# Uridylyl-(3'-5')-uridine

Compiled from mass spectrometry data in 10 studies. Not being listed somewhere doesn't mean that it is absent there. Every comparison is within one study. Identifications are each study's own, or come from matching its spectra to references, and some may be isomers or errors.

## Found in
• feces (Homo sapiens) [1 study]
• skin (Homo sapiens) [1 study]
• patient-derived xenograft tumor (Homo sapiens with Mus musculus) [1 study]
• breast tumor (Homo sapiens) [1 study]
• pancreas (Homo sapiens) [1 study]
• MSIE cells (Mus musculus) [1 study]
• cecal contents (Mus musculus) [1 study]
• placenta (Mus musculus) [1 study]
• fetal serum (Mus musculus) [1 study]
• liver (Mus musculus) [1 study]
• feces (Mus musculus) [1 study]
• cecal content (Rattus norvegicus) [1 study]